Title: Raphidocelis subcapitata metabolites after 24 h of 1960 µg/L sertraline versus solvent control

Sertraline is a selective serotonin reuptake inhibitor antidepressant that occurs in urban waters and has been reported to cause chlorosis in the green microalga Raphidocelis subcapitata. Cultures were exposed to 1960 µg/L sertraline hydrochloride or to 0.01% DMSO solvent for 24 h under constant light. Whole well contents were profiled by untargeted LC-MS.

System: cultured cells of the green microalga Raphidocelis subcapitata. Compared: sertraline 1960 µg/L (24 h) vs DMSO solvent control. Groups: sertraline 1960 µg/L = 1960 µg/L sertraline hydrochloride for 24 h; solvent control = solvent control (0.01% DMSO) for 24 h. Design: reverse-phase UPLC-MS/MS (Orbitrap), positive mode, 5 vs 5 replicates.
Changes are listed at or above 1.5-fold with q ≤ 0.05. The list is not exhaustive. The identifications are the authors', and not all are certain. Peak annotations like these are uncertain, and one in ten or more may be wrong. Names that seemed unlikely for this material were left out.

Of 16 compounds tested, 9 were higher and none lower in “sertraline 1960 µg/L” than in “solvent control”.

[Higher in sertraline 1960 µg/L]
- Glu-Phe [4.5×, q=2e-08]
- gamma-Glu-Leu [2.5×, q=5e-09]
- Adenosine [2.4×, q=8e-05]
- Tryptophan [2.2×, q=8e-07]
- gamma-Glu-Tyr [2×, q=4e-05]
- Pheophorbide A [1.9×, q=0.002]
- gamma-Glu-Val [1.8×, q=8e-07]
- AMP [1.8×, q=0.001]
- MGMG 16:3 [1.6×, q=0.05]

All the changes that pass the test are increases. Glu-Phe, up about 4.5-fold, and gamma-glutamyl-leucine lead, and the gamma-glutamyl dipeptides of tyrosine and valine also rise; gamma-glutamyl dipeptides arise when the gamma-glutamyl group of glutathione is transferred to amino acids. Pheophorbide a, an intermediate of chlorophyll breakdown, rises about twofold, as do adenosine and AMP.